**Phe-Ser**

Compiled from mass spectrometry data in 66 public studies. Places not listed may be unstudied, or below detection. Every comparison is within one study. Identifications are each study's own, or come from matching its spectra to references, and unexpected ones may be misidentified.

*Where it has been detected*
- feces (Mus musculus) [6 studies]
- feces (Homo sapiens) [4 studies]
- liver (Mus musculus) [3 studies]
- saliva (Homo sapiens) [2 studies]
- colon contents (Mus musculus) [2 studies]
- cecal contents (Mus musculus) [2 studies]
- salivary gland (Aedes aegypti) [1 study]
- cultured cells (Alexandrium pacificum) [1 study]
- fruiting body (Auricularia heimuer) [1 study]
- leaf (Avena sativa) [1 study]
- semen (Capra hircus) [1 study]
- rumen fluid (Capra hircus) [1 study]
- shoot apical meristem (Carica papaya) [1 study]
- CHO cells (Cricetulus griseus) [1 study]
- root (Cucurbita pepo) [1 study]
- intestinal contents (Cyprinus carpio) [1 study]
- larva (Danio rerio) [1 study]
- cultured cells (Escherichia coli) [1 study]
- cecal contents (Gallus gallus) [1 study]
- cecum (Gallus gallus) [1 study]
- leaf (Ginkgo biloba) [1 study]
- HepG2 cells (Homo sapiens) [1 study]
- HCT116 cells (Homo sapiens) [1 study]
- stomach (Homo sapiens) [1 study]
- AGS cells (Homo sapiens) [1 study]
- blood plasma (Homo sapiens) [1 study]
- A549 cells (Homo sapiens) [1 study]
- A549 cells (Homo sapiens with Alphainfluenzavirus influenzae) [1 study]
- colon (Macaca fascicularis) [1 study]
- tumor-associated macrophages (Mus musculus) [1 study]
- MPC-5 cells (Mus musculus) [1 study]
- hepatocellular carcinoma (Mus musculus) [1 study]
- colon (Mus musculus) [1 study]
- gastrocnemius muscle (Mus musculus) [1 study]
- NIH-3T3 cells (Mus musculus) [1 study]
- bone marrow-derived macrophages (Mus musculus) [1 study]
- leaf (Nicotiana tabacum) [1 study]
- root (Nicotiana tabacum) [1 study]
- longissimus dorsi muscle (Oryctolagus cuniculus) [1 study]
- rhizome (Paris fargesii) [1 study]
- rhizome (Paris forrestii) [1 study]
- rhizome (Paris polyphylla) [1 study]
- rhizome (Paris polyphylla var. yunnanensis) [1 study]
- feces (Rattus norvegicus) [1 study]
- intestinal contents (Siniperca chuatsi) [1 study]
- shoot (Solanum tuberosum) [1 study]
- cultured cells (Staphylococcus aureus) [1 study]
- cultured cells (Streptomyces coelicolor) [1 study]
- mycelium (Verticillium dahliae) [1 study]
- leaf (Zea mays) [1 study]

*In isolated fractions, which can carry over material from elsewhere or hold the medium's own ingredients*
- cultured cells, extracellular vesicles (Alicyclobacillus acidoterrestris) [1 study]
- cultured cells, culture medium (Enterococcus faecium) [1 study]
- cultured cells, culture medium (Limosilactobacillus fermentum) [1 study]
- root, root exudates (Musa acuminata) [1 study]
- cultured cells, culture medium (Pseudarthrobacter oxydans) [1 study]
- synthetic bacterial community culture, culture medium (microbial community) [1 study]

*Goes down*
- human A549 lung adenocarcinoma cells | influenza A H1N1 (WSN) infection vs mock | 8.4× (n=6)
- human Hep-G2 hepatoblastoma cells | phenanthrene-9,10-dione (2 h) vs DMSO vehicle | 3.7× (n=4)
- human Hep-G2 hepatoblastoma cells | menadione (2 h) vs DMSO vehicle | 1.7× (n=4)
- roots of Cucurbita pepo cv. Xinhu 105 seedlings | 200 mM NaCl vs water (1 day) | 1.5× (n=3)